**Caecal bile acids in male C57BL/6J mice after 8 weeks of high-fat diet versus chow**

Male C57BL/6J mice, started on diets at a young age, were fed a high-fat diet or standard chow for 56 days as the final point of a time course. Caecal content was analysed with a targeted bile acid LC-MS/MS panel. A prolonged high-fat diet of this kind induces obesity in this strain.

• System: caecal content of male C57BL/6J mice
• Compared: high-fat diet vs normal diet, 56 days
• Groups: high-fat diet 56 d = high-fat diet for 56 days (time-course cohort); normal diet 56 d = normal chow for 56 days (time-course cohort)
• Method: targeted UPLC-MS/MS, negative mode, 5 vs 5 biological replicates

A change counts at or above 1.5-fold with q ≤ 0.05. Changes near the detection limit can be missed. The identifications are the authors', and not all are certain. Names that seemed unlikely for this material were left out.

Of 23 compounds tested, 8 were higher and none lower in “high-fat diet 56 d” than in “normal diet 56 d”.

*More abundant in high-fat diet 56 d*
• Chenodeoxycholic acid — 7.1-fold
• Hyocholic acid — 5.9-fold
• omega-Muricholic acid — 3.9-fold
• Deoxycholic acid — 3.2-fold
• Hyodeoxycholic acid — 3.1-fold
• beta-Muricholic acid — 2.4-fold
• Lithocholic acid — 2.3-fold
• alpha-Muricholic acid — 1.9-fold

All of the higher bile acids are unconjugated, led by chenodeoxycholic and hyocholic acid, together with the bacterial secondary acids omega-muricholic, deoxycholic, hyodeoxycholic and lithocholic acid. No decrease reached significance.